**His-Gln**

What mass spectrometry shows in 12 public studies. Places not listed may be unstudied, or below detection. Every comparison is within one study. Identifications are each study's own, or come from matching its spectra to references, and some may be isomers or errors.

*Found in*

liver (Eleutheronema tetradactylum)  2 studies
intestinal contents (Acrossocheilus fasciatus)  1 study
jejunal contents (Bos taurus)  1 study
hindgut (Cyprinus carpio)  1 study
hindgut (Cyprinus carpio with Aeromonas hydrophila)  1 study
cecal contents (Gallus gallus)  1 study
jejunal contents (Gallus gallus)  1 study
feces (Homo sapiens)  1 study
left atrial appendage (Homo sapiens)  1 study
intestinal contents (Mus musculus)  1 study
intestinal contents (Mus musculus with Escherichia coli)  1 study
colon contents (Mus musculus)  1 study

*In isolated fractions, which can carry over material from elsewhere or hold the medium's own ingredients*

cultured cells, culture medium (Enterococcus faecium)  1 study

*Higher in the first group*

DSS-induced colitis vs healthy, in colonic contents of male C57BL/6 mice: 6.7-fold (n=8)